**PE 36:2**

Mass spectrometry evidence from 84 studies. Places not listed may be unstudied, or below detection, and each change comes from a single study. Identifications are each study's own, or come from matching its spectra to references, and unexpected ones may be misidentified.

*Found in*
blood plasma (Homo sapiens)	7 studies
blood serum (Homo sapiens)	5 studies
heart (Mus musculus)	4 studies
liver (Mus musculus)	3 studies
blood serum (Mus musculus)	3 studies
root (Arabidopsis thaliana)	2 studies
colon contents (Mus musculus)	2 studies
cultured cells (Pseudomonas aeruginosa)	2 studies
cultured cells (Saccharomyces cerevisiae)	2 studies
jejunal mucosa (Anas platyrhynchos)	1 study
whole body (Anopheles coluzzii with Plasmodium falciparum)	1 study
shoot (Arabidopsis thaliana)	1 study
seedling (Arabidopsis thaliana)	1 study
milk (Bos grunniens)	1 study
milk (Bos taurus)	1 study
mammary epithelial cells (Bos taurus)	1 study
milk (Bubalus bubalis)	1 study
young adult (Caenorhabditis elegans)	1 study
adult (Caenorhabditis elegans)	1 study
copepodite (Calanus helgolandicus with Calanus finmarchicus)	1 study
milk (Camelus bactrianus)	1 study
blood serum (Canis lupus familiaris)	1 study
liver (Canis lupus familiaris)	1 study
milk (Capra hircus)	1 study
seed (Chenopodium album)	1 study
seed (Chenopodium formosanum)	1 study
seed (Chenopodium quinoa)	1 study
gut (Drosophila melanogaster)	1 study
milk (Equus asinus)	1 study
milk (Equus caballus)	1 study
cultured cells (Escherichia coli)	1 study
blood plasma (Gadus morhua)	1 study
foreskin fibroblasts (Homo sapiens)	1 study
iPSC-derived neural cells (Homo sapiens)	1 study
MDA-MB-468 cells (Homo sapiens)	1 study
skin (Homo sapiens)	1 study
skeletal muscle (Homo sapiens)	1 study
heart left ventricle (Homo sapiens)	1 study
neuroblastoma PDX-derived organoid cells (Homo sapiens)	1 study
A549 cells (Homo sapiens)	1 study
saliva (Homo sapiens)	1 study
skin fibroblasts (Homo sapiens)	1 study
urine (Homo sapiens)	1 study
breast milk (Homo sapiens)	1 study
colorectal cancer organoids (Homo sapiens)	1 study
blood plasma (Homo sapiens with Plasmodium falciparum)	1 study
milk (Homo sapiens)	1 study
esophageal squamous cell carcinoma cells (Homo sapiens)	1 study
brain organoids (Homo sapiens)	1 study
OVCAR-8 cells (Homo sapiens)	1 study
monocyte-derived macrophages (Homo sapiens with Mycobacterium tuberculosis)	1 study
root (Medicago sativa)	1 study
feces (Mus musculus)	1 study
gastrocnemius muscle (Mus musculus)	1 study
blood plasma (Mus musculus)	1 study
C2C12 cells (Mus musculus)	1 study
colon contents (Mus musculus with Toxoplasma gondii)	1 study
inner ear (Mus musculus)	1 study
CD8-positive T cells (Mus musculus)	1 study
brown adipose tissue (Mus musculus)	1 study
trigeminal nerve (Mus musculus)	1 study
alveolar macrophages (Mus musculus)	1 study
ovary (Mytilus edulis)	1 study
testis (Mytilus edulis)	1 study
longissimus dorsi muscle (Ovis aries)	1 study
milk (Ovis aries)	1 study
INS-1 cells (Rattus norvegicus)	1 study
cultured cells (Schizosaccharomyces pombe)	1 study
leaf (Solanum lycopersicum)	1 study
fruit pericarp (Solanum lycopersicum)	1 study
blood serum (Sus scrofa)	1 study
biceps femoris muscle (Sus scrofa)	1 study
milk (Sus scrofa)	1 study
flower (Vitex negundo)	1 study
stem (Vitex negundo)	1 study
leaf (Vitex negundo)	1 study
ocean water column (microbial community)	1 study

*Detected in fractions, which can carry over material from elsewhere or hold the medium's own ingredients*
liver, microsomes (Gadus morhua)	1 study
blood plasma, very-low-density lipoproteins (Homo sapiens)	1 study
BV-2 cells, culture medium (Mus musculus)	1 study
hepatocytes, lipid droplets (Mus musculus)	1 study
SK-N-SH cells, virions (Tick-borne encephalitis virus with Homo sapiens)	1 study

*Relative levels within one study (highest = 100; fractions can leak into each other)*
Vitex negundo: leaf 100, stem 73, flower 24

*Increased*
serum of male C57BL/6 mice | intratracheal LPS (8 h) vs saline | 2.7× (n=5)
roots of 14-day-old Arabidopsis thaliana seedlings grown in vitro | 100 ng/ml tunicamycin vs 0.01% DMSO mock, wild type | 1.7× (n=6)
roots of 14-day-old Arabidopsis thaliana seedlings grown in vitro | 100 ng/ml tunicamycin vs 0.01% DMSO mock, bzip60-3 mutant | 1.5× (n=6)
roots of 14-day-old Arabidopsis thaliana seedlings grown in vitro | tunicamycin (100 ng/ml) vs DMSO, wild type | 2.4× (n=6)
roots of 14-day-old Arabidopsis thaliana seedlings grown in vitro | tunicamycin (100 ng/ml) vs DMSO, ire1a ire1b double mutant | 3.3× (n=6)
roots of 14-day-old Arabidopsis thaliana seedlings grown in vitro | tunicamycin (100 ng/ml) vs DMSO, IRE1A-complemented double mutant | 2× (n=6)
shoots of 14-day-old Arabidopsis thaliana seedlings grown in vitro | tunicamycin (100 ng/ml) vs DMSO, ire1a ire1b double mutant | 1.5× (n=6)

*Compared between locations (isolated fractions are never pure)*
Vitex negundo | flower vs stem | 2.5× lower (n=3)
Vitex negundo | flower vs leaf | 3.4× lower (n=3)
Mytilus edulis | ovary vs testis | 2.6× lower (n=43)